**Metabolites detected in sika deer antler tip mesenchyme by positive-ion LC-MS**

Antlers are deer organs that are shed and regrown each year, elongating rapidly from a growth centre at their tip. Tip mesenchyme, which supplies the cells that become cartilage and bone, was sampled from adult male sika deer during early, middle and late antler growth. Metabolites were surveyed by untargeted reverse-phase liquid chromatography–mass spectrometry in positive-ion mode, with all stages considered together here.

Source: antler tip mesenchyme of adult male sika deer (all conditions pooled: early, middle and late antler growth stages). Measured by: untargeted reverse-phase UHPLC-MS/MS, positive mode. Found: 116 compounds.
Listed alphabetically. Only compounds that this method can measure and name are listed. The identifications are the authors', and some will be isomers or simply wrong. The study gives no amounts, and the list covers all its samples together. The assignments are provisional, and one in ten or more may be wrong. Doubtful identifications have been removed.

- 1-Methyladenosine
- 1-Methylhistidine
- 3-Hydroxyisovalerylcarnitine
- 4-Guanidinobutanoic acid
- 4-Hydroxyproline
- 5'-Methylthioadenosine
- 7-Dehydrocholesterol
- Adenosine
- ADMA
- Ala-Pro
- Ala-Tyr
- Anserine
- Arg-Leu
- Arginine
- Asp-Glu
- Asp-Ile
- Asp-Pro
- Asp-Tyr
- Betaine
- CAR 10:0
- CAR 10:1
- CAR 12:0
- CAR 12:1
- CAR 14:0
- CAR 14:1
- CAR 14:2
- CAR 16:0
- CAR 16:1
- CAR 18:0
- CAR 18:1
- CAR 18:2
- CAR 20:4
- CAR 2:0
- CAR 3:0
- CAR 4:0
- CAR 4:0;OH
- CAR 5:1
- CAR 6:0
- CAR 8:0
- Carnitine
- Cer 18:1;O2/16:0
- Citrulline
- Creatinine
- Cysteine-glutathione disulfide
- Cystine
- Cytidine
- Deoxycarnitine
- DG 16:0_16:0
- DG 16:0_18:1
- gamma-Glu-Gln
- gamma-Glu-Glu
- gamma-Glu-Leu
- Glu-Pro
- Glutamine
- Glutathione
- Glycerophosphocholine
- Glycerophosphoethanolamine
- Guanidoacetic acid
- Histidine
- Hypotaurine
- Ile-Pro
- Isovalerylcarnitine
- Kynurenine
- Leucine
- LPC 14:0
- LPC 16:0
- LPC 16:1
- LPC 17:0
- LPC 18:1
- LPC 18:2
- LPC 20:3
- LPC 20:4
- LPC 22:6
- LPC O-16:0
- LPC O-18:0
- LPC P-16:0
- LPE 16:0
- LPE 18:0
- LPE 18:1
- LPE 18:2
- LPE 20:4
- LPE 22:6
- Lys-Phe
- Methionine
- MG 18:0
- MG 18:1
- MG 18:2
- N6,N6,N6-Trimethyllysine
- Palmitoylethanolamide
- PC 14:0_18:1
- PE P-18:0/18:2
- PE P-18:0_20:4
- Phenylalanine
- Phosphoserine
- Pro-Arg
- Pro-Trp
- Pro-Tyr
- Pro-Val
- Retinol
- Riboflavin
- Spermidine
- Sphinganine
- Sphingosine
- Stearoyl ethanolamide
- Thr-Glu
- Thr-Phe
- Threonine
- Trp-Asp
- Tryptophan
- Tyr-Glu
- Tyr-Ile
- Tyr-Phe
- Tyr-Val
- Val-Gln
- Val-Lys
- Val-Pro

A long series of acylcarnitines, from acetylcarnitine to long-chain species, stands out, along with free carnitine and its precursor deoxycarnitine, consistent with fatty acid transport into mitochondria. Lysophosphatidylcholines and lysophosphatidylethanolamines are numerous, and 4-hydroxyproline reflects collagen turnover. Because growing antler is richly supplied with blood, some compounds may partly derive from circulation.